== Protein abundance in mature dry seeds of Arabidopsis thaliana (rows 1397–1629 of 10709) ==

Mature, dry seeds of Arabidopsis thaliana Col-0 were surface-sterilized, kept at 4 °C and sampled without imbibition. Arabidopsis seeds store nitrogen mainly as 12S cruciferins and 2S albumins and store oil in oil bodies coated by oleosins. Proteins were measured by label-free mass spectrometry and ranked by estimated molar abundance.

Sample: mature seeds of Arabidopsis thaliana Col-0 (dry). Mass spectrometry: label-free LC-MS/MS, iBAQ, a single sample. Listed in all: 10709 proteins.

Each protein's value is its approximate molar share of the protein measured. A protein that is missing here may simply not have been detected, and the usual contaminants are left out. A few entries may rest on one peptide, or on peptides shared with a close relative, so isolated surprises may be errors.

At1g52360 – Coatomer subunit beta'-2 — 62 ppm
ENDO1 – Endonuclease 1 — 62 ppm
HISN1B – ATP phosphoribosyltransferase 2, chloroplastic — 62 ppm
At3g21400 – Dynein beta chain, ciliary protein — 62 ppm
SNX1 – Sorting nexin 1 — 62 ppm
At1g16210 – Coiled-coil domain-containing protein — 62 ppm
UGT74F2 – UDP-glycosyltransferase 74F2 — 62 ppm
ANN2 – Annexin D2 — 62 ppm
PSBO2 – Oxygen-evolving enhancer protein 1-2, chloroplastic — 62 ppm
CLPR3 – ATP-dependent Clp protease proteolytic subunit-related protein 3, chloroplastic — 62 ppm
GLN1-1 – Glutamine synthetase cytosolic isozyme 1-1 — 62 ppm
At1g14010 – Transmembrane emp24 domain-containing protein p24delta7 — 62 ppm
At1g62020 – Coatomer subunit alpha-1 — 61 ppm
MIRO1 – Mitochondrial Rho GTPase 1 — 61 ppm
S-ACP-DES1 – Stearoyl-[acyl-carrier-protein] 9-desaturase 1, chloroplastic — 61 ppm
AT5G05480 — 61 ppm
At1g33590 – Leucine-rich repeat (LRR) family protein — 61 ppm
LYM1 – LysM domain-containing GPI-anchored protein 1 — 61 ppm
MBD11 – Methyl-CpG-binding domain-containing protein 11 — 61 ppm
AT3G24200 — 61 ppm
CATHB3 – Cathepsin B-like protease 3 — 61 ppm
COAD – Phosphopantetheine adenylyltransferase — 60 ppm
PPL1 – PsbP-like protein 1, chloroplastic — 60 ppm
SDH2-1 – Succinate dehydrogenase [ubiquinone] iron-sulfur subunit 1, mitochondrial — 60 ppm
At2g39960 – Signal peptidase complex subunit 2 — 60 ppm
HSP70-3 – Heat shock 70 kDa protein 3 — 60 ppm
DDB1A – DNA damage-binding protein 1a — 60 ppm
LRX4 – Leucine-rich repeat extensin-like protein 4 — 60 ppm
At1g75300 – At1g75300 — 60 ppm
CAND7 – Protein CANDIDATE G-PROTEIN COUPLED RECEPTOR 7 — 60 ppm
AT5G46020 — 60 ppm
ADK2 – Adenosine kinase 2 — 60 ppm
DRP1E – Phragmoplastin DRP1E — 60 ppm
AT3G07720 — 60 ppm
At4g15630 – CASP-like protein 1E1 — 60 ppm
atpF – ATP synthase subunit b, chloroplastic — 60 ppm
PDIL5-2 – Protein disulfide-isomerase 5-2 — 59 ppm
BGAL8 – Beta-galactosidase 8 — 59 ppm
AMC4 – Metacaspase-4 — 59 ppm
At1g11930 – Pyridoxal phosphate homeostasis protein — 59 ppm
At1g17010 – 2-oxoglutarate (2OG) and Fe(II)-dependent oxygenase superfamily protein — 59 ppm
At2g44050 – 6,7-dimethyl-8-ribityllumazine synthase, chloroplastic — 59 ppm
CAP1 – Cyclase-associated protein 1 — 59 ppm
CAC2 – Biotin carboxylase, chloroplastic — 59 ppm
At5g13030 – Selenoprotein O — 59 ppm
UBC10 – Ubiquitin-conjugating enzyme E2 10 — 59 ppm
At1g62070 – F19K23.2 protein — 59 ppm
RPL12C – Large ribosomal subunit protein bL12cx — 59 ppm
MTHFR1 – Methylenetetrahydrofolate reductase (NADH) 1 — 59 ppm
PHS2 – Alpha-glucan phosphorylase 2, cytosolic — 59 ppm
At3g01130 – ATP synthase E chain — 59 ppm
VIPP1 – Membrane-associated protein VIPP1, chloroplastic — 59 ppm
OST1B – Dolichyl-diphosphooligosaccharide--protein glycosyltransferase subunit 1B — 59 ppm
rpl14 – Large ribosomal subunit protein uL14c — 58 ppm
ATTI2 – Defensin-like protein 193 — 58 ppm
UBA1 – Ubiquitin-activating enzyme E1 1 — 58 ppm
SSL5 – Protein STRICTOSIDINE SYNTHASE-LIKE 5 — 58 ppm
SDF2 – Stromal cell-derived factor 2-like protein — 58 ppm
HIR1 – Hypersensitive-induced response protein 1 — 58 ppm
ECR – Very-long-chain enoyl-CoA reductase — 58 ppm
PIP1-3 – Aquaporin PIP1-3 — 58 ppm
At4g09970 – Transmembrane protein — 58 ppm
GRF5 – 14-3-3-like protein GF14 upsilon — 58 ppm
CURT1A – Protein CURVATURE THYLAKOID 1A, chloroplastic — 58 ppm
At5g38100 – Probable S-adenosylmethionine-dependent methyltransferase At5g38100 — 58 ppm
GLN2 – Glutamine synthetase, chloroplastic/mitochondrial — 57 ppm
NIT4 – Bifunctional nitrilase/nitrile hydratase NIT4 — 57 ppm
BXL1 – Beta-D-xylosidase 1 — 57 ppm
CYP98A3 – Cytochrome P450 98A3 — 57 ppm
PIP – Proline iminopeptidase — 57 ppm
NCL – Sodium/calcium exchanger NCL — 57 ppm
At4g18900 – Transducin/WD40 repeat-like superfamily protein — 57 ppm
AOC4 – Allene oxide cyclase 4, chloroplastic — 57 ppm
MES16 – pFDCC methylesterase MES16 — 57 ppm
TUBB4 – Tubulin beta-4 chain — 57 ppm
KPNB1 – Importin subunit beta-1 — 57 ppm
At4g36945 – PI-PLC X domain-containing protein At5g67130 — 57 ppm
At1g67680 – Signal recognition particle subunit SRP72 — 57 ppm
DHNAT1 – 1,4-dihydroxy-2-naphthoyl-CoA thioesterase 1 — 57 ppm
At3g10130 – Heme-binding-like protein At3g10130, chloroplastic — 57 ppm
NRPB3 – DNA-directed RNA polymerases II, IV and V subunit 3 — 57 ppm
LEA18 – Late embryogenesis abundant protein 18 — 57 ppm
At4g27450 – (thale cress) hypothetical protein — 57 ppm
BAG4 – BAG family molecular chaperone regulator 4 — 57 ppm
MCCA – Methylcrotonoyl-CoA carboxylase subunit alpha, mitochondrial — 57 ppm
FOX3 – Berberine bridge enzyme-like 5 — 57 ppm
At2g43780 – At2g43780/F18O19.11 — 57 ppm
GDPDL3 – Glycerophosphodiester phosphodiesterase GDPDL3 — 57 ppm
FAH – Fumarylacetoacetase — 57 ppm
At1g29850 – Uncharacterized protein — 56 ppm
C/VIF1 – Cell wall / vacuolar inhibitor of fructosidase 1 — 56 ppm
U2A' – U2 small nuclear ribonucleoprotein A' — 56 ppm
At1g42960 – Inner membrane localized protein — 56 ppm
GSH2 – Glutathione synthetase, chloroplastic — 56 ppm
PAE2 – Proteasome subunit alpha type-5-B — 56 ppm
RPS30A – Small ribosomal subunit protein eS30z/eS30y/eS30x — 56 ppm
BGLU42 – Beta-glucosidase 42 — 56 ppm
DHAR2 – Glutathione S-transferase DHAR2 — 56 ppm
AT5G36210 — 56 ppm
BCA1 – Beta carbonic anhydrase 1, chloroplastic — 56 ppm
DEK3 – DEK domain-containing chromatin-associated protein 3 — 56 ppm
RICE1 – Protein RISC-INTERACTING CLEARING 3'-5' EXORIBONUCLEASE 1 — 56 ppm
At1g56630 – Fungal lipase-type domain-containing protein — 56 ppm
ARGAH2 – Arginase 2, chloroplastic/mitochondrial — 56 ppm
APX3 – L-ascorbate peroxidase 3 — 56 ppm
At1g68680 – At1g68680 — 56 ppm
TSB2 – Tryptophan synthase beta chain 2, chloroplastic — 56 ppm
At5g66530 – glucose-6-phosphate 1-epimerase — 56 ppm
At1g27350 – At1g27330 — 56 ppm
At5g11810 – Uncharacterized protein — 55 ppm
CCT3 – T-complex protein 1 subunit gamma — 55 ppm
At3g07320 – glucan endo-1,3-beta-D-glucosidase — 55 ppm
B1L – Protein BYPASS1-LIKE — 55 ppm
At5g16450 – Putative 4-hydroxy-4-methyl-2-oxoglutarate aldolase 2 — 55 ppm
SSU1 – 3-isopropylmalate dehydratase small subunit 1 — 55 ppm
RPL32B – Large ribosomal subunit protein eL32y — 55 ppm
PYR4 – Dihydroorotase, mitochondrial — 55 ppm
RNS1 – Ribonuclease 1 — 55 ppm
At1g30880 – Uncharacterized protein — 55 ppm
At1g55160 – WAS/WASL-interacting family protein — 55 ppm
At2g42230 – TBCC domain-containing protein 1 — 55 ppm
At1g08370 – mRNA-decapping enzyme-like protein — 55 ppm
PP2A4 – Serine/threonine-protein phosphatase PP2A-4 catalytic subunit — 55 ppm
CYP73A5 – Trans-cinnamate 4-monooxygenase — 55 ppm
RBP45C – Polyadenylate-binding protein RBP45C — 55 ppm
At1g67280 – Probable lactoylglutathione lyase, chloroplastic — 55 ppm
GLDH – L-galactono-1,4-lactone dehydrogenase, mitochondrial — 55 ppm
PPA2 – Soluble inorganic pyrophosphatase 2 — 55 ppm
CYP21-4 – Peptidyl-prolyl cis-trans isomerase CYP21-4 — 55 ppm
At1g30070 – Calcyclin-binding protein — 55 ppm
LACS8 – Long chain acyl-CoA synthetase 8 — 55 ppm
At3g02200 – Eukaryotic translation initiation factor 3 subunit M — 54 ppm
PFD6 – Prefoldin subunit 6 — 54 ppm
At5g49555 – Pyridine nucleotide-disulfide oxidoreductase domain-containing protein 2 — 54 ppm
PME59 – Probable pectinesterase/pectinesterase inhibitor 59 — 54 ppm
FAP3 – Fatty-acid-binding protein 3, chloroplastic — 54 ppm
HSP90-5 – Heat shock protein 90-5, chloroplastic — 54 ppm
U2AF65A – Splicing factor U2af large subunit A — 54 ppm
ALEU – Thiol protease aleurain — 54 ppm
OEP61 – Outer envelope protein 61 — 54 ppm
At4g13180 – Uncharacterized protein — 54 ppm
AAC3 – ADP,ATP carrier protein 3, mitochondrial — 54 ppm
LTA3 – Dihydrolipoyllysine-residue acetyltransferase component 1 of pyruvate dehydrogenase complex, mitochondrial — 54 ppm
APP1 – Aminopeptidase P1 — 54 ppm
At2g47970 – NPL4-like protein 2 — 54 ppm
At3g56460 – Enoyl reductase (ER) domain-containing protein — 54 ppm
TUBB9 – Tubulin beta-9 chain — 54 ppm
DGR2 – Protein DUF642 L-GALACTONO-1,4-LACTONE-RESPONSIVE GENE 2 — 53 ppm
At2g24280 – Alpha/beta-Hydrolases superfamily protein — 53 ppm
OTC – Ornithine transcarbamylase, chloroplastic — 53 ppm
GET3A – ATPase GET3A — 53 ppm
AL7 – PHD finger protein ALFIN-LIKE 7 — 53 ppm
BOLA2 – Protein BOLA2 — 53 ppm
RGGC – RGG repeats nuclear RNA binding protein C — 53 ppm
At1g10310 – NADPH-dependent pterin aldehyde reductase — 53 ppm
GLDP1 – Glycine dehydrogenase (decarboxylating) 1, mitochondrial — 53 ppm
GDI2 – Guanosine nucleotide diphosphate dissociation inhibitor 2 — 53 ppm
SSL10 – Protein STRICTOSIDINE SYNTHASE-LIKE 10 — 53 ppm
CCT5 – T-complex protein 1 subunit epsilon — 53 ppm
At1g09620 – Leucine--tRNA ligase, cytoplasmic — 53 ppm
At2g45640 – Histone deacetylase complex subunit SAP18 — 53 ppm
CYCLASE2 – Cyclase-like protein 2 — 53 ppm
HSK – Homoserine kinase — 53 ppm
At3g20670 – Probable histone H2A.2 — 53 ppm
At4g18810 – NAD(P)-binding Rossmann-fold superfamily protein — 53 ppm
RAD52-1 – DNA repair RAD52-like protein 1, mitochondrial — 53 ppm
HEMC – Porphobilinogen deaminase, chloroplastic — 53 ppm
At5g56260 – Putative 4-hydroxy-4-methyl-2-oxoglutarate aldolase 3 — 53 ppm
IMDH1 – 3-isopropylmalate dehydrogenase 1, chloroplastic — 53 ppm
At4g36750 – Probable NAD(P)H dehydrogenase (quinone) FQR1-like 2 — 53 ppm
NLP3 – Omega-amidase, chloroplastic — 53 ppm
FOLB3 – Probable dihydroneopterin aldolase 3 — 52 ppm
At4g13730 – Ypt/Rab-GAP domain of gyp1p superfamily protein — 52 ppm
OST1A – Dolichyl-diphosphooligosaccharide--protein glycosyltransferase subunit 1A — 52 ppm
NAGK – Acetylglutamate kinase, chloroplastic — 52 ppm
ACLB-1 – ATP-citrate synthase beta chain protein 1 — 52 ppm
OST3B – Probable dolichyl-diphosphooligosaccharide--protein glycosyltransferase subunit 3B — 52 ppm
At3g25290 – Cytochrome b561 and DOMON domain-containing protein At3g25290 — 52 ppm
TUBB5 – Tubulin beta-5 chain — 52 ppm
At5g47890 – NADH dehydrogenase [ubiquinone] 1 alpha subcomplex subunit 2 — 52 ppm
SEC13A – Protein transport protein SEC13 homolog A — 52 ppm
At3g02770 – Putative 4-hydroxy-4-methyl-2-oxoglutarate aldolase 1 — 52 ppm
RPN7 – 26S proteasome non-ATPase regulatory subunit 6 homolog — 52 ppm
CSP41B – Chloroplast stem-loop binding protein of 41 kDa b, chloroplastic — 52 ppm
At1g64110 – AT1G64110 protein — 52 ppm
CXXS1 – Thioredoxin-like protein CXXS1 — 52 ppm
TFCA – Tubulin-folding cofactor A — 52 ppm
PFD2 – Prefoldin subunit 2 — 52 ppm
MIC60 – MICOS complex subunit MIC60, mitochondrial — 52 ppm
MET1 – Protein MET1, chloroplastic — 52 ppm
At5g58330 – Malate dehydrogenase [NADP], chloroplastic — 52 ppm
ASE2 – Amidophosphoribosyltransferase 2, chloroplastic — 52 ppm
At1g06010 – Basic leucine zipper/W2 domain protein — 52 ppm
PROC1 – Pyrroline-5-carboxylate reductase — 52 ppm
At4g27700 – Rhodanese-like domain-containing protein 14, chloroplastic — 52 ppm
CAR6 – Protein C2-DOMAIN ABA-RELATED 6 — 52 ppm
TMN3 – Transmembrane 9 superfamily member 3 — 51 ppm
TIF3H1 – Eukaryotic translation initiation factor 3 subunit H — 51 ppm
ENODL19 – Early nodulin-like protein 19 — 51 ppm
EMB1027 – Arginine--tRNA ligase, chloroplastic/mitochondrial — 51 ppm
TOC34 – Translocase of chloroplast 34, chloroplastic — 51 ppm
EMB1144 – Chorismate synthase, chloroplastic — 51 ppm
LTP10 – Non-specific lipid-transfer protein 10 — 51 ppm
At2g37470 – Histone H2B.4 — 51 ppm
HNL – Alpha-hydroxynitrile lyase — 51 ppm
At3g56130 – Lipoyl-binding domain-containing protein — 51 ppm
CYP71B10 – Cytochrome P450 71B10 — 51 ppm
At3g20790 – NAD(P)-binding Rossmann-fold superfamily protein — 51 ppm
ITPK1 – Inositol-tetrakisphosphate 1-kinase 1 — 51 ppm
RSZ22 – Serine/arginine-rich splicing factor RSZ22 — 51 ppm
RPS11A – Small ribosomal subunit protein uS17z — 51 ppm
STL2P – SEC12-like protein 2 — 51 ppm
HMT3 – Homocysteine S-methyltransferase 3 — 51 ppm
Y14 – RNA-binding protein Y14 — 51 ppm
At3g01850 – Ribulose-phosphate 3-epimerase — 51 ppm
At2g35820 – Uncharacterized protein At2g35820 — 51 ppm
At3g55800 – Sedoheptulose-1,7-bisphosphatase, chloroplastic — 51 ppm
ABCF1 – ABC transporter F family member 1 — 50 ppm
CURT1D – Protein CURVATURE THYLAKOID 1D, chloroplastic — 50 ppm
At5g55410 – (thale cress) hypothetical protein — 50 ppm
At3g12050 – Uncharacterized protein At3g12050 — 50 ppm
At1g19530 – DNA polymerase epsilon catalytic subunit A — 50 ppm
RBCS-1B – Ribulose bisphosphate carboxylase small subunit 1B, chloroplastic — 50 ppm
BOU – Mitochondrial carnitine/acylcarnitine carrier-like protein — 50 ppm
YMF19 – ATP synthase protein YMF19 — 50 ppm
At3g13560 – Glucan endo-1,3-beta-glucosidase 4 — 50 ppm
RGLG1 – E3 ubiquitin-protein ligase RGLG1 — 50 ppm
SIR – Assimilatory sulfite reductase (ferredoxin), chloroplastic — 50 ppm
LHCB3 – Chlorophyll a-b binding protein 3, chloroplastic — 50 ppm
OVA9 – Glutamine--tRNA ligase, cytoplasmic — 50 ppm
GGT1 – Glutathione hydrolase 1 — 50 ppm
TDX – TPR repeat-containing thioredoxin TDX — 50 ppm
NAA15 – N-terminal acetyltransferase A complex auxiliary subunit NAA15 — 50 ppm